Title: Metabolite changes in Candida glabrata lacking asparagine synthetase ASN2 after 3 h in DMEM (GC-MS)

ASN2 encodes asparagine synthetase, which makes asparagine from aspartate using glutamine as the nitrogen donor. Standard DMEM contains no asparagine. Stationary-phase wild-type and ASN2-deletion Candida glabrata cells were incubated for 3 h at 37 °C in DMEM, a host-mimicking medium, and their metabolites were compared by GC-MS after derivatization.

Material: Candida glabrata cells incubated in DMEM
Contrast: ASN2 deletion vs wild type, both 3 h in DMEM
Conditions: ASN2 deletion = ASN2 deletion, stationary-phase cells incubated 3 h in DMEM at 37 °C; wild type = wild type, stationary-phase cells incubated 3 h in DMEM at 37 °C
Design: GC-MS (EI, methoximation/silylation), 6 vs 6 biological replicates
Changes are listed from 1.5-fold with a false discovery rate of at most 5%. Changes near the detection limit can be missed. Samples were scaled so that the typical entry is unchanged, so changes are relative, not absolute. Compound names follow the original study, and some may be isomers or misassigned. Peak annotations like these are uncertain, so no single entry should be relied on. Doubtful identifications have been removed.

Of 109 compounds tested, 14 were higher and 30 lower in “ASN2 deletion” than in “wild type”.

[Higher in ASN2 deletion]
Glucose — 14-fold
Glutamine — 6.3-fold
Fructose — 2.9-fold
Urea — 2.8-fold
Tryptophol — 2.5-fold
5'-Methylthioadenosine — 2.4-fold
Citric acid — 2.2-fold
Adenine — 2.1-fold
Mannose — 1.9-fold
Homoserine — 1.8-fold
Phosphoenolpyruvic acid — 1.8-fold
3-Phosphoglyceric acid — 1.7-fold
Tyrosol — 1.5-fold
Aspartic acid — 1.5-fold

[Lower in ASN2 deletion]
Ergosta-7,22-dien-3beta-ol — 100-fold
Saccharopine — 38-fold
4alpha-Methylzymosterol — 19-fold
Mannose 1-phosphate — 18-fold
Behenic acid — 13-fold
2-Hydroxyglutaric acid — 12-fold
GABA — 10-fold
Malic acid — 10-fold
Succinic acid — 8-fold
Fumaric acid — 7.3-fold
AMP — 6.7-fold
Asparagine — 6-fold
Inosine — 5.9-fold
Hypoxanthine — 4-fold
N2-Acetylornithine — 3.6-fold
Nicotinamide — 3.5-fold
IMP — 3.3-fold
Glucose 6-phosphate — 3-fold
Putrescine — 3-fold
Histidine — 2.8-fold
Adenosine — 2.6-fold
Cystathionine — 2.4-fold
2,3-Butanediol — 2.4-fold
Sedoheptulose — 2.3-fold
Ethanolamine — 1.9-fold
Glycolic acid — 1.8-fold
Xanthine — 1.8-fold
2-Oxoglutaric acid — 1.7-fold
Glycerol 3-phosphate — 1.7-fold
2-Oxobutanoic acid — 1.6-fold

Asparagine is lower in the deletion strain, while glutamine and aspartic acid, the substrates of asparagine synthetase, are higher. The TCA-cycle intermediates malic, succinic and fumaric acid are several-fold lower, which fits a slowed TCA cycle. The ergosterol-pathway intermediate ergosta-7,22-dien-3beta-ol shows the largest drop, and 4alpha-methylzymosterol and saccharopine also fall sharply. The mutant is a single deletion strain compared with its parent.